Title: Metabolites identified in broiler chicken serum by HILIC negative-mode LC-MS

Serum was collected from the wing vein of fasted, 42-day-old white-feathered broiler chickens. Some birds received a basal diet and others a diet with 20% wet-fermented brewer's grains, a fermented by-product of brewing rich in fibre, protein and polyphenols. Metabolites were extracted with methanol and acetonitrile and analysed by hydrophilic-interaction chromatography with negative-mode mass spectrometry. This page lists the compounds identified across all samples, without amounts.

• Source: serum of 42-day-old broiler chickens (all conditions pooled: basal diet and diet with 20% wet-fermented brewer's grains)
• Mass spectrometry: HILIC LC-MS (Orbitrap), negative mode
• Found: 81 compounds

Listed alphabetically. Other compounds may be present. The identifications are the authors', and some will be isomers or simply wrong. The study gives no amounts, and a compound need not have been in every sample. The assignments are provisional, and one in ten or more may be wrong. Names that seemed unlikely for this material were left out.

• 13-HODE
• 3-Hydroxybutyric acid
• 3-Methyl-2-oxobutanoic acid
• 3-Methyl-2-oxovaleric acid
• 4-Hydroxybenzoic acid
• 4-Hydroxyphenylacetic acid
• 4-Hydroxyproline
• Allantoin
• alpha-Linolenic acid
• Arachidic acid
• Arachidonic acid
• Benzoic acid
• Caproic acid
• Caprylic acid
• Chenodeoxycholic acid
• Cholesterol sulfate
• Citric acid
• Cytidine
• Deoxyguanosine
• Deoxyuridine
• Docosapentaenoic acid
• EPA
• FA 20:1
• FA 20:2
• FA 22:6
• Fructose
• Fumaric acid
• Gluconic acid
• Glucose
• Glucuronic acid
• Glutamic acid
• Glutaric acid
• Glyceric acid
• Glycolic acid
• Heptadecanoic acid
• Hippuric acid
• Homoarginine
• Hydroxyisocaproic acid
• Hydroxyphenyllactic acid
• Indole-3-carboxaldehyde
• Indolelactic acid
• Indoxyl sulfate
• Isoleucine
• Lactic acid
• Lauric acid
• LPA 16:0
• LPA 18:1
• Malic acid
• Methionine sulfoxide
• Methylmalonic acid
• myo-Inositol
• Myristic acid
• N-Acetylalanine
• N-Acetylaspartic acid
• N-Acetylglutamine
• N-Acetylmethionine
• p-Cresol sulfate
• Palmitic acid
• Palmitoleic acid
• Pantothenic acid
• PE 16:0_18:2
• PE 18:0_18:2
• Phenol sulfate
• Phenylacetic acid
• Phenyllactic acid
• Phenylpyruvic acid
• Pipecolic acid
• Pseudouridine
• Pyroglutamic acid
• Pyruvic acid
• Stearic acid
• Succinic acid
• Taurine
• Threonic acid
• Thymidine
• Thymine
• Uric acid
• Uridine
• Valine
• Xanthine
• Xanthosine

The list covers central carbon metabolites such as lactate, pyruvate and TCA-cycle acids, along with free fatty acids and purine breakdown products including uric acid, the main nitrogenous waste of birds. It also includes compounds that come largely from gut microbial metabolism of aromatic amino acids and are then processed by the host, such as indoxyl sulfate, p-cresol sulfate, phenol sulfate and hippuric acid, as well as the microbial tryptophan product indolelactic acid.